**Equol**

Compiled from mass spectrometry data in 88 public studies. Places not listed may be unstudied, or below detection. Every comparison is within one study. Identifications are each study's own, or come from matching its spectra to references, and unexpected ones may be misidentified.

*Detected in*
- feces (Mus musculus) | 23 studies
- blood serum (Mus musculus) | 10 studies
- feces (Homo sapiens) | 6 studies
- cecal contents (Mus musculus) | 6 studies
- colon contents (Mus musculus) | 5 studies
- rumen fluid (Bos taurus) | 4 studies
- liver (Mus musculus) | 3 studies
- colon (Mus musculus) | 3 studies
- intestinal contents (Mus musculus) | 3 studies
- cecal contents (Rattus norvegicus) | 3 studies
- blood serum (Rattus norvegicus) | 3 studies
- blood plasma (Bos taurus) | 2 studies
- blood plasma (Mus musculus) | 2 studies
- blood plasma (Rattus norvegicus) | 2 studies
- feces (Sus scrofa) | 2 studies
- colostrum (Bos taurus) | 1 study
- blood serum (Bos taurus) | 1 study
- feces (Cervus elaphus) | 1 study
- feces (Felis catus) | 1 study
- cecal contents (Gallus gallus) | 1 study
- duodenal contents (Mus musculus) | 1 study
- jejunal contents (Mus musculus) | 1 study
- ileal contents (Mus musculus) | 1 study
- feces (Mus musculus with Saccharomyces boulardii) | 1 study
- intestine (Mus musculus) | 1 study
- colonic contents (Mus musculus) | 1 study
- gut contents (Mus musculus) | 1 study
- placenta (Mus musculus) | 1 study
- colonic contents (Ovis aries) | 1 study
- feces (Ovis aries) | 1 study
- colon contents (Rattus norvegicus) | 1 study
- intestinal contents (Rattus norvegicus) | 1 study
- blood plasma (Sus scrofa) | 1 study
- colon contents (Sus scrofa) | 1 study
- blood serum (Sus scrofa) | 1 study
- cecal microbiota culture (microbial community with Mus musculus) | 1 study

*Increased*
- blood plasma of rats; monocrotaline-induced PAH vs solvent control: 2-fold (n=6)
- blood plasma of 40-week-old rats; spontaneously hypertensive rats vs Wistar-Kyoto rats: 1.6-fold (n=6)
- serum of C57BL/6 mice; cholecystectomy vs sham operation, 6 weeks after surgery: 6.2-fold (n=6)
- blood serum of Holstein dairy cattle; lactating cows vs heifers, both under normal conditions: 3.1-fold (n=6)
- rectal feces of Hu sheep lambs; after weaning vs before weaning: 1.9-fold (n=13)
- feces of Gansu red deer (Cervus elaphus kansuensis); wild vs captive red deer: 3.3-fold (n=6)
- rumen fluid of lactating Holstein cows; summer heat stress vs normal period, lactating cows: 2.3-fold (n=6)
- rumen fluid of lactating Holstein cows vs rumen fluid of Holstein growing heifers; lactating cows vs growing heifers, normal period: 8-fold (n=6)

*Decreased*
- blood serum of LPS-treated mice; high-fat diet vs normal diet, both with LPS: 2.2-fold (n=6)
- blood serum of Holstein dairy cattle; summer heat stress vs normal conditions, heifers: 1.9-fold (n=6)
- cecal contents of male C57BL/6J mice; high-fat diet vs normal chow, both under normal light/dark cycle: 70-fold (n=6)
- feces of mice; control purified diet vs chow: 450-fold (n=5)
- feces of female mice; oncolytic VSVΔ51 injection vs PBS: 5.7-fold (n=4)
- feces of mice; non-absorbable antibiotics vs saline, both after total lung irradiation: 2.3-fold (n=6)
- feces of mice; high-fat diet vs control diet: 51-fold (n=3)
- feces of pet cats; alimentary small cell lymphoma vs healthy: 20-fold (n=11)